Serum metabolites of germ-free mice with subcutaneous H22 hepatoma tumours given PBS by gavage (positive-ion HILIC LC-MS)

Germ-free mice carried subcutaneous tumours grown from H22, a mouse hepatoma cell line, and received phosphate-buffered saline by gavage. They served as the control arm for mice colonized with Streptococcus anginosus, a gut bacterium enriched in the stool of liver cancer patients. Serum from blood collected at the endpoint was extracted with methanol and acetonitrile and profiled by untargeted hydrophilic-interaction chromatography with Orbitrap mass spectrometry.

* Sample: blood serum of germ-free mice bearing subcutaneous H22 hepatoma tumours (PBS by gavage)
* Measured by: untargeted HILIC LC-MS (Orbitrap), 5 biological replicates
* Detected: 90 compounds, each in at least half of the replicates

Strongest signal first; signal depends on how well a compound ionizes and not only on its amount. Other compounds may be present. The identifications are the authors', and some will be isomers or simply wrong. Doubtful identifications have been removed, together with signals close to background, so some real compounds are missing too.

1. LPC 16:0
2. LPC 18:0
3. LPC 18:2
4. Choline
5. SM 34:1;O2
6. Carnitine
7. Betaine
8. Creatinine
9. Leucine
10. CAR 2:0
11. Arginine
12. ADMA
13. Creatine
14. Proline
15. Ornithine
16. Glycerophosphocholine
17. Phenylalanine
18. Trigonelline
19. Methionine
20. LPC O-16:0
21. Lysine
22. SM 18:1;O2/18:0
23. Nicotinamide
24. LPC 17:0
25. N6,N6,N6-Trimethyllysine
26. CAR 3:0
27. LPC 14:0
28. Glutamine
29. CAR 16:0
30. 1-Methylnicotinamide
31. CAR 14:0
32. CAR 4:0;OH
33. CAR 18:1
34. CAR 5:0
35. Citrulline
36. CAR 18:2
37. 3-Methylhistidine
38. CAR 4:0
39. LPE 18:1
40. Dimethylglycine
41. PC 16:0_18:2
42. CAR 12:0
43. CAR 6:0
44. Tryptophan
45. PC 18:0_18:2
46. 4-Guanidinobutanoic acid
47. 1-Methylguanosine
48. Histidine
49. CAR 8:0
50. HexCer 18:1;O2/16:0
51. Pro-Hyp
52. 1-Methylhistidine
53. Hypoxanthine
54. Phosphocholine
55. Glutarylcarnitine
56. N-Acetylarginine
57. 1-Methylinosine
58. LPE P-16:0
59. 7-Methylguanine
60. Methylimidazoleacetic acid
61. Methionine sulfoxide
62. CAR 10:0
63. Cytidine
64. Trimethylamine N-oxide
65. CAR 10:1
66. 5-Aminopentanoic acid
67. Methylguanidine
68. Cysteine-glutathione disulfide
69. Daidzein
70. Taurochenodeoxycholic acid
71. Anserine
72. Adenosine
73. PC 18:0_18:1
74. Thiamine
75. Pipecolic acid
76. GABA
77. N2,N2-Dimethylguanosine
78. Guanidoacetic acid
79. Glutathione disulfide
80. PC 18:0_20:4
81. PC 18:0_22:6
82. Asparagine
83. LPI 18:2
84. Imidazoleacetic acid
85. Cystine
86. Riboflavin
87. Leu-Ile
88. Glycine
89. LPI 18:0
90. Daidzein 4'-glucuronide

Lysophosphatidylcholines, especially LPC 16:0 and 18:0, lead the list, followed by choline, sphingomyelin and carnitine, with a long series of acylcarnitines further down. Daidzein and its glucuronide are soy isoflavones that most likely come from the chow, not from the mice's own metabolism. Signal strength in this kind of survey depends on how well each compound ionizes, so ranks are not a guide to concentration.